Small molecules in blood plasma of healthy adults measured by two-dimensional GC-MS

Citrate plasma from healthy adult volunteers, who served as controls in a hospital study of COVID-19, was extracted with an acetonitrile–isopropanol–water mix. The extract was derivatized by methoximation and trimethylsilylation and profiled by comprehensive two-dimensional gas chromatography with time-of-flight mass spectrometry. This approach covers amino acids, organic acids, sugars and sugar alcohols, fatty acids and sterols.

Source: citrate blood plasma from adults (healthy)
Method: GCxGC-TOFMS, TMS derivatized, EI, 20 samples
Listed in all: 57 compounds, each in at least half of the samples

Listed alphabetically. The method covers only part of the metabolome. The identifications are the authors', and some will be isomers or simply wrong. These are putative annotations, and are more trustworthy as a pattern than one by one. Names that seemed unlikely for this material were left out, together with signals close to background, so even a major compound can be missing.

| molecule | detected in |
| --- | --- |
| 1,5-Anhydroglucitol | 14/20 |
| 2,3-Dihydroxybutyric acid (tentative) | 20/20 |
| 2-Hydroxy-3-methylbutyric acid | 20/20 |
| 2-Hydroxybutyric acid | 20/20 |
| 3,4-Dihydroxybutyric acid | 20/20 |
| 3-Hydroxybutyric acid | 20/20 |
| 3-Hydroxyisovaleric acid | 20/20 |
| 4-Hydroxyphenylacetic acid | 20/20 |
| Alanine | 20/20 |
| alpha-Tocopherol | 20/20 |
| Arabitol | 20/20 |
| Arachidic acid | 20/20 |
| Arachidonic acid | 18/20 |
| Benzoic acid | 20/20 |
| Capric acid | 20/20 |
| Caprylic acid | 20/20 |
| Cholesterol | 20/20 |
| Citric acid | 15/20 |
| Creatinine | 20/20 |
| Erythritol | 20/20 |
| Fructose | 20/20 |
| Fumaric acid | 20/20 |
| Glucose | 19/20 |
| Glycerol | 20/20 |
| Glycine | 17/20 |
| Heptadecanoic acid | 20/20 |
| Hypoxanthine | 13/20 |
| Isoleucine | 20/20 |
| Lactic acid | 20/20 |
| Lauric acid | 20/20 |
| Leucine | 19/20 |
| Malic acid | 20/20 |
| Mannose | 20/20 |
| MG 16:0 | 20/20 |
| MG 18:0 | 20/20 |
| MG 18:1 | 20/20 |
| Monostearin | 20/20 |
| Myristic acid | 20/20 |
| N-Acetylalanine | 18/20 |
| Oleic acid | 12/20 |
| Oxalic acid | 20/20 |
| Palmitic acid | 20/20 |
| Pentadecanoic acid | 20/20 |
| Phenylalanine | 20/20 |
| Proline | 19/20 |
| Pyroglutamic acid | 13/20 |
| Ribitol | 20/20 |
| Ribonic acid | 10/20 |
| Serine | 19/20 |
| Stearic acid | 20/20 |
| Succinic acid | 20/20 |
| Threonic acid | 20/20 |
| Threonine | 20/20 |
| Tryptophan | 20/20 |
| Tyrosine | 20/20 |
| Urea | 17/20 |
| Valine | 20/20 |

The compounds detected span several expected plasma classes: amino acids, glycolytic and TCA-cycle intermediates such as lactic, citric, succinic, fumaric and malic acid, ketone bodies such as 3-hydroxybutyric acid, and free saturated and unsaturated fatty acids. Monoacylglycerols appear under two names, MG 18:0 and monostearin, which may be the same compound. Glycerol and the monoacylglycerols can partly arise from breakdown of larger lipids during sample handling.